**threo-Guaiacylglycerol beta-coniferyl ether**

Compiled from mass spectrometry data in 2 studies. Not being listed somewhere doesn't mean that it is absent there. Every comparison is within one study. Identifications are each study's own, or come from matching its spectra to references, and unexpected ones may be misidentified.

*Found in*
* phloem (Populus tremula)	1 study
* cambium (Populus tremula)	1 study
* expanding xylem (Populus tremula)	1 study
* mature xylem (Populus tremula)	1 study

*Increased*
* 0.4 mM vs 2.0 mM ammonium — xylem sap of greenhouse-grown Populus × canescens clone INRA 717-1B4 plants — 1.6x (n=6)
* 0.4 mM vs 2.0 mM nitrate — xylem sap of greenhouse-grown Populus × canescens clone INRA 717-1B4 plants — 2.1x (n=5)

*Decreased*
* 8.0 mM vs 2.0 mM ammonium — xylem sap of greenhouse-grown Populus × canescens clone INRA 717-1B4 plants — 3.3x (n=6)
* 8.0 mM vs 2.0 mM nitrate — xylem sap of greenhouse-grown Populus × canescens clone INRA 717-1B4 plants — 6x (n=6)

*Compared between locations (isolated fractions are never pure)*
* phloem vs cambium — Populus tremula — 7.2x higher (n=5)